6-Hydroxyindole sulfate

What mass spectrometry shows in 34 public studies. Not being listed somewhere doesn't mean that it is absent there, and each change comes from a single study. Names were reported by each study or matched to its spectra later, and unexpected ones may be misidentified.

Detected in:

* blood plasma (Homo sapiens) — 14 studies
* blood serum (Mus musculus) — 7 studies
* blood serum (Homo sapiens) — 6 studies
* urine (Homo sapiens) — 3 studies
* blood plasma (Mus musculus) — 2 studies
* milk (Bos taurus) — 1 study
* patient-derived xenograft tumor (Homo sapiens with Mus musculus) — 1 study
* fetal serum (Mus musculus) — 1 study
* blood serum (Rattus norvegicus) — 1 study
* blood serum (Sus scrofa) — 1 study

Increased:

* ultra-processed diet vs unprocessed diet (2 weeks each, crossover) [urine (spot and 24-h) of adults in an inpatient feeding trial]: 1.5x (n=20)